# Polar metabolites in feces of young exclusively breastfed human infants

Stool was collected before 16 weeks of age from exclusively breastfed, vaginally born infants who were at increased risk of allergy and did not develop allergy during their first year. A targeted reverse-phase LC-MS assay in negative mode measured polar and semi-polar host and microbial metabolites, including organic acids, amino acids, nucleosides and aromatic amino acid products.

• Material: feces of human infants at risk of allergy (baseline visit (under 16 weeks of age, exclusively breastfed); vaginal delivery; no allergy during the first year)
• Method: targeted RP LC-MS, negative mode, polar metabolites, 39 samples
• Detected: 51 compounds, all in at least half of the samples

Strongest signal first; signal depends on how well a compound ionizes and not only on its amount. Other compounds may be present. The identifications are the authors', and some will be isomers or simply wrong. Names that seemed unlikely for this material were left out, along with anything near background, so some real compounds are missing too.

Citric acid; Uric acid; Phenyllactic acid; 4-Hydroxyphenyllactic acid; Pregnenolone sulfate; Indolelactic acid; Pyroglutamic acid; Tryptophan; Uridine; Malic acid; Pantothenic acid; Gluconic acid; Taurine; Phenylacetylglutamine; Aspartic acid; 1-Methyluric acid; Sorbitol; 1,3-Dimethyluric acid; Histidine; 2-Oxoglutaric acid; Isocitric acid; 3-Methyl-2-oxovaleric acid; Pyruvic acid; Thymidine; 2-Hydroxybutyric acid; 4-Hydroxycinnamic acid; Inosine; Orotic acid.
Deoxyinosine; Lysine; GABA; 3-Hydroxybutyric acid; Hippuric acid; trans-Aconitic acid; cis-Aconitic acid; Isethionic acid; Pseudouridine; Glutamine; Deoxyuridine; 4-Hydroxyphenylacetic acid; 2-Aminoadipic acid; Glycine; Xylitol; Serine; 4-Hydroxyhippuric acid; Indoxyl sulfate; Vanillactic acid; Allantoin; Pyridoxal; Glycolic acid; 3-Hydroxybenzoic acid.

Phenyllactic, 4-hydroxyphenyllactic and indolelactic acid rank high. These lactic acid derivatives of aromatic amino acids are characteristic products of the bifidobacteria that dominate the gut of breastfed infants. Peak areas depend on how well each compound ionizes, so the ranking across different compounds is only a rough guide to amount.